# Palmitamide

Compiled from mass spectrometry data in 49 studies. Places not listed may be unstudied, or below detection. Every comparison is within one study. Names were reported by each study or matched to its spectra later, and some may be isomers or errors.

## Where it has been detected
* feces (Mus musculus) | 9 studies
* blood plasma (Homo sapiens) | 8 studies
* blood serum (Homo sapiens) | 6 studies
* blood serum (Mus musculus) | 5 studies
* feces (Homo sapiens) | 4 studies
* blood plasma (Mus musculus) | 2 studies
* rumen fluid (Capra hircus) | 1 study
* CHO cells (Cricetulus griseus) | 1 study
* cecal contents (Gallus gallus) | 1 study
* jejunal contents (Gallus gallus) | 1 study
* liver (Homo sapiens) | 1 study
* bronchial epithelial lining fluid (Homo sapiens) | 1 study
* sputum (Homo sapiens) | 1 study
* colon (Macaca fascicularis) | 1 study
* colon contents (Mus musculus) | 1 study
* brain (Mus musculus) | 1 study
* quadriceps muscle (Mus musculus) | 1 study
* rumen contents (Ovis aries) | 1 study
* cecal contents (Rattus norvegicus) | 1 study
* feces (Sus scrofa) | 1 study
* colon contents (Sus scrofa) | 1 study
* agricultural soil (microbial community) | 1 study